TG 60:6

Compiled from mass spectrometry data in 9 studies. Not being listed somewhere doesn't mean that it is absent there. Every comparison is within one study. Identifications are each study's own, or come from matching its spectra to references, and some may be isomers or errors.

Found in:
- seed (Chenopodium album)  1 study
- seed (Chenopodium formosanum)  1 study
- seed (Chenopodium quinoa)  1 study
- breast milk (Homo sapiens)  1 study
- blood plasma (Homo sapiens)  1 study
- esophageal squamous cell carcinoma cells (Homo sapiens)  1 study
- blood serum (Homo sapiens)  1 study
- monocyte-derived macrophages (Homo sapiens with Mycobacterium tuberculosis)  1 study
- leaf (Solanum lycopersicum)  1 study
- fruit pericarp (Solanum lycopersicum)  1 study
- ocean water column (microbial community)  1 study

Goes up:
- day 7 thrombopoietin culture vs freshly isolated day 0, in megakaryocytes from bone marrow of C57BL/6J mice: 15× (n=3)